Stomach metabolites in Cth-knockout versus wild-type mice infected with Helicobacter pylori

Cystathionine gamma-lyase (CTH) is the transsulfuration enzyme that cleaves cystathionine to give cysteine, downstream of S-adenosylmethionine in methionine metabolism. H. pylori induces CTH in the stomach and in macrophages. Wild-type C57BL/6 mice and mice lacking Cth were infected with H. pylori for eight weeks. Whole gastric tissue was then profiled by HILIC LC-MS in negative ion mode.

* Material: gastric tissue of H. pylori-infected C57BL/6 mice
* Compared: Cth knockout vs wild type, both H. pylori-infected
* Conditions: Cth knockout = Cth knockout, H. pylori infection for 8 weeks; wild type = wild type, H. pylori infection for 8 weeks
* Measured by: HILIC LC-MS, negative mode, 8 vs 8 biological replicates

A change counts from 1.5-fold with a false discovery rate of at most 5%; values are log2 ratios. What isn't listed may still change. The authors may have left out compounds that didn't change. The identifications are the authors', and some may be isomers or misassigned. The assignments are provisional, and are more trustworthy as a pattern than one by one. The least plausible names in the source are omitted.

Of 6 compounds compared, 5 were higher and none lower in “Cth knockout” than in “wild type”.

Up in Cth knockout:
Ascorbic acid: +2.1, 8/8 agree, q=0.02; Taurochenodeoxycholic acid: +1.0, 7/8 agree, q=0.05; UDP-glucose: +0.8, 7/8 agree, q=0.04; Adenosine: +0.8, 8/8 agree, q=0.02; AMP: +0.8, 8/8 agree, q=0.02.

Every compound in this short list is higher in the knockout stomachs. Ascorbic acid shows the largest rise, and nucleotide-related metabolites (adenosine, AMP, UDP-glucose) go up together. Taurochenodeoxycholic acid is a bile acid, so its level in stomach tissue may depend on bile reflux or on how much duodenal tissue was included.